# Positive-mode metabolite changes in Mesotaenium endlicherianum 4 h after the start of a 3 h UV-B exposure

A unicellular alga closely related to land plants, Mesotaenium endlicherianum, was grown on solid medium and given 3 h of UV-B peaking at 311 nm. Cells were collected 4 h after UV-B began, an hour into recovery, alongside cells kept under visible light only. Metabolites were extracted from freeze-dried cells with aqueous methanol.

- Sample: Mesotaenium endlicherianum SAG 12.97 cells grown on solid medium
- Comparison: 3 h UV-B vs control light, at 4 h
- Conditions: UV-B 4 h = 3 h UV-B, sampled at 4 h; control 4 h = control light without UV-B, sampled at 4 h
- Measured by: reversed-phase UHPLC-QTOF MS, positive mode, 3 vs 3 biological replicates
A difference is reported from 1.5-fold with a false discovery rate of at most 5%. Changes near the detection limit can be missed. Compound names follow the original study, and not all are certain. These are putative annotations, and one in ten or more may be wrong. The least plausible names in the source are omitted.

Of 27 compounds tested, 10 were higher and 2 lower in “UV-B 4 h” than in “control 4 h”.

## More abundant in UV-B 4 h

| name | fold change | q |
| --- | --- | --- |
| Leucine | 4.7-fold | 0.0002 |
| 5'-Methylthioadenosine | 3.4-fold | 0.0005 |
| Glycerophosphocholine | 3.3-fold | 0.0005 |
| Valine | 3.2-fold | 0.0004 |
| Tryptophan | 2.8-fold | 0.0006 |
| Phenylalanine | 2.5-fold | 0.0009 |
| Uracil | 2.4-fold | 0.0009 |
| Proline | 2.3-fold | 0.001 |
| Guanosine | 2.1-fold | 0.005 |
| Methionine | 1.9-fold | 0.02 |

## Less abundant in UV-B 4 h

| metabolite | fold change | q |
| --- | --- | --- |
| Serine | 1.9-fold | 0.02 |
| S-Adenosylhomocysteine | 1.7-fold | 0.01 |

Leucine rose 4.7-fold, together with 5'-methylthioadenosine, glycerophosphocholine, valine and the aromatic amino acids. Serine and S-adenosylhomocysteine decreased.